# Phenylalanine supplementation of bovine mammary epithelial cells deprived of essential amino acids

Primary bovine mammary epithelial cells were serum-starved overnight and then cultured for 6 hours in DMEM-F12 lacking all essential amino acids, either alone or with phenylalanine restored to 0.22 mM. Phenylalanine is an aromatic essential amino acid and the precursor of tyrosine. Intracellular amino acids were measured by targeted LC-MS/MS.

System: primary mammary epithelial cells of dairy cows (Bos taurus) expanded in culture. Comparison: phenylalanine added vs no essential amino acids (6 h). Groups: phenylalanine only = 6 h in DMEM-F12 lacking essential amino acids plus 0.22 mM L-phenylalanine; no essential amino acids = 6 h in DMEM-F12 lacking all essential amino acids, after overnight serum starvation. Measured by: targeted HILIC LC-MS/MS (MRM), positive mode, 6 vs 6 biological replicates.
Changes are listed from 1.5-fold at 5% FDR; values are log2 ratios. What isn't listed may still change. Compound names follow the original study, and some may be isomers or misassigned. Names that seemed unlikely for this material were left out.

Of 20 compounds compared, 1 was higher and none lower in “phenylalanine only” than in “no essential amino acids”.

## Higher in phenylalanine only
Phenylalanine: +4.6.

Phenylalanine rises steeply in supplemented cells. The six replicates per group are culture wells of one expanded primary cell population, not cells from six separate cows.